Title: PE O-36:3

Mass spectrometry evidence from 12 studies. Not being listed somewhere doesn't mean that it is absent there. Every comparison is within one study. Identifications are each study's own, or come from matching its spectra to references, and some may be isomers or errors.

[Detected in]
* blood plasma (Homo sapiens)  2 studies
* urine (Homo sapiens)  1 study
* esophageal squamous cell carcinoma cells (Homo sapiens)  1 study
* blood serum (Homo sapiens)  1 study
* C2C12 cells (Mus musculus)  1 study
* blood serum (Mus musculus)  1 study
* inner ear (Mus musculus)  1 study
* brown adipose tissue (Mus musculus)  1 study
* trigeminal nerve (Mus musculus)  1 study
* blood plasma (Mus musculus)  1 study
* liver (Mus musculus)  1 study

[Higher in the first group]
* brown adipocyte-like differentiation (96 h) vs undifferentiated, wild type — mouse C2C12 cells — 1.7× (n=3)

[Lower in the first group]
* Scd1 knockout vs wild type, both differentiated for 96 h — mouse C2C12 cells — 2× (n=3)
* Scd1 knockout vs wild type, both differentiated with 10 µM oleic acid — mouse C2C12 cells — 2× (n=3)